# CAR 20:4

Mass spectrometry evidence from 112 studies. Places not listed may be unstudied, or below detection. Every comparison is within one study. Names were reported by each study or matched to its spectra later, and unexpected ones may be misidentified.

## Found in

liver (Mus musculus) — 15 studies
blood plasma (Homo sapiens) — 12 studies
blood serum (Mus musculus) — 12 studies
blood serum (Homo sapiens) — 7 studies
brain (Mus musculus) — 5 studies
heart (Mus musculus) — 4 studies
blood plasma (Mus musculus) — 3 studies
blood serum (Rattus norvegicus) — 3 studies
feces (Homo sapiens) — 2 studies
heart left ventricle (Mus musculus) — 2 studies
skeletal muscle (Mus musculus) — 2 studies
gastrocnemius muscle (Mus musculus) — 2 studies
kidney (Mus musculus) — 2 studies
cerebral cortex (Mus musculus) — 2 studies
quadriceps muscle (Mus musculus) — 2 studies
liver (Rattus norvegicus) — 2 studies
skin (Ahaetulla prasina) — 1 study
skin (Anas platyrhynchos) — 1 study
ovary (Canis lupus familiaris) — 1 study
ovary (Capra hircus) — 1 study
uterus (Capra hircus) — 1 study
antler tip mesenchyme (Cervus nippon) — 1 study
intestinal contents (Cyprinus carpio) — 1 study
hepatopancreas (Eriocheir sinensis) — 1 study
subcutaneous adipose tissue (Gallus gallus domesticus) — 1 study
myometrium (Homo sapiens) — 1 study
THLE-2 cells (Homo sapiens) — 1 study
786-O xenograft tumor (Homo sapiens with Mus musculus) — 1 study
gastric cancer cell lines (Homo sapiens) — 1 study
skin (Homo sapiens) — 1 study
patient-derived xenograft tumor (Homo sapiens with Mus musculus) — 1 study
breast tumor (Homo sapiens) — 1 study
MCF-7 cells (Homo sapiens) — 1 study
MDA-MB-231 cells (Homo sapiens) — 1 study
esophageal squamous cell carcinoma cells (Homo sapiens) — 1 study
glioblastoma xenograft (Homo sapiens with Mus musculus) — 1 study
pancreas (Homo sapiens) — 1 study
Panc 10.05 cells (Homo sapiens) — 1 study
anterior insular cortex (Macaca fascicularis) — 1 study
parietal cortex (Macaca fascicularis) — 1 study
primary visual cortex (Macaca fascicularis) — 1 study
hepatopancreas (Macrobrachium rosenbergii) — 1 study
intestinal contents (Micropterus salmoides) — 1 study
glioblastoma (Mus musculus) — 1 study
hippocampus (Mus musculus) — 1 study
femur (Mus musculus) — 1 study
colon (Mus musculus) — 1 study
jejunum (Mus musculus) — 1 study
tumor-associated macrophages (Mus musculus) — 1 study
cecal contents (Mus musculus) — 1 study
colorectal tumor (Mus musculus) — 1 study
lung (Mus musculus) — 1 study
stomach (Mus musculus) — 1 study
lens fiber cells (Mus musculus) — 1 study
epididymal white adipose tissue (Mus musculus) — 1 study
visceral white adipose tissue (Mus musculus) — 1 study
prostate (Mus musculus) — 1 study
placenta (Mus musculus) — 1 study
fetal serum (Mus musculus) — 1 study
brown adipose tissue (Mus musculus) — 1 study
embryonic fibroblasts (Mus musculus) — 1 study
eye (Mus musculus) — 1 study
striatum (Mus musculus) — 1 study
bone marrow monocytes (Mus musculus) — 1 study
feces (Mus musculus) — 1 study
abdominal aorta (Oryctolagus cuniculus) — 1 study
blood plasma (Rattus norvegicus) — 1 study
kidney (Rattus norvegicus) — 1 study
myocardium (Rattus norvegicus) — 1 study
intestinal contents (Siniperca chuatsi) — 1 study
heart (Sus scrofa) — 1 study

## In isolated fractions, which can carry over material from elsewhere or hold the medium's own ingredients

gastric cancer organoids, culture medium (Homo sapiens) — 1 study

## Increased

intratracheal LPS (8 h) vs saline [serum of male C57BL/6 mice]: 1.5x (n=5)
stroke ipsilateral vs sham, 4 weeks [brain tissue (cortex, hippocampus and thalamus) of male C57BL/6J mice]: 1.7x (n=6)
Faecalibacterium prausnitzii plus Peptostreptococcus stomatis vs no bacterial intervention [colorectal tumours of AOM/DSS-treated female C57BL/6J mice]: 2.2x (n=3)
cecal transfer from exercise-trained vs sedentary donors, both with hindlimb immobilization [gastrocnemius muscle of adult female C57BL/6J mice]: 1.7x (n=9)
4-week swimming exercise vs sedentary [heart tissue of mice]: 5.1x (n=5)
high-fat diet vs control diet [intestinal contents of largemouth bass (Micropterus salmoides)]: 5.6x (n=6)
heat stress (39 °C, 10 h/day, 7 days) vs normal temperature, both with saline gavage [liver of 8-week-old Kunming mice]: 1.7x (n=3)
high-fat high-sucrose diet vs low-fat low-sucrose diet [liver of C57BL/6 mice]: 1.9x (n=8)
acute wound edge day 7 vs unwounded skin [skin biopsies from the lower leg of older human adults]: 3.1x (n=13)
acute wound edge day 7 vs day 1 [skin biopsies from the lower leg of older human adults]: 2x (n=13)
chronic venous ulcer edge vs unwounded skin [skin biopsies from the lower leg of older human adults]: 3.3x (n=9)

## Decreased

high-fat high-fructose diet vs basal diet (10 weeks) [blood plasma of male Sprague-Dawley rats]: 1.6x (n=6)
calorie restriction (fasted overnight) vs ad libitum feeding (not fasted) [blood serum of 87-week-old female C57BL/6J mice]: 1.6x (n=8)
Pkm2 knockout (4-hydroxytamoxifen-induced Cre-ER) vs wild type [immortalized mouse embryonic fibroblasts (Pkm2 floxed, Cre-ER)]: 2.9x (n=4)
podophyllotoxin (20 mg/kg/day) vs control [kidney of Sprague-Dawley rats]: 2x (n=7)
ischemia-reperfusion injury (45 days) vs uninjured, aged mice [kidneys of male C57BL/6J mice]: 2x (n=3)
high-fat high-sucrose diet vs chow, both with NaCl water, 8 months old [liver left lateral lobe of male C57BL/6J mice]: 3x (n=8)
Hi-MYC vs wild type, both on control diet [dorsolateral prostate lobes of 24-week-old FVB mice]: 2.3x (n=6)
Hi-MYC vs wild type, both on high-fat diet [dorsolateral prostate lobes of 24-week-old FVB mice]: 1.8x (n=6)